# Isorhamnetin 3-galactoside

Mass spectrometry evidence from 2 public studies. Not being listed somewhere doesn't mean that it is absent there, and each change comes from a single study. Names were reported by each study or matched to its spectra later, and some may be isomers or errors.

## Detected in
* pistil (Clematis) | 1 study
* pasture forage (microbial community) | 1 study

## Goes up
* saline-alkali pasture vs non-saline pasture, in natural mixed forage grasses from Qinghai alpine pasture: 7.4× (n=6)